Title: PA 34:2

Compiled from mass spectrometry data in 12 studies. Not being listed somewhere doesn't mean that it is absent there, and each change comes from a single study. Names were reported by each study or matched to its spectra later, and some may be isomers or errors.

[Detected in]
* skeletal muscle (Homo sapiens) [1 study]
* N/TERT-1 cells (Homo sapiens) [1 study]
* THP-1 macrophages (Homo sapiens) [1 study]
* gastrocnemius muscle (Mus musculus) [1 study]
* C2C12 cells (Mus musculus) [1 study]
* heart (Mus musculus) [1 study]
* inner ear (Mus musculus) [1 study]
* brown adipose tissue (Mus musculus) [1 study]
* liver (Mus musculus) [1 study]
* cultured cells (Saccharomyces cerevisiae) [1 study]
* tuber (Solanum tuberosum) [1 study]
* cultured cells (Sulfitobacter sp.) [1 study]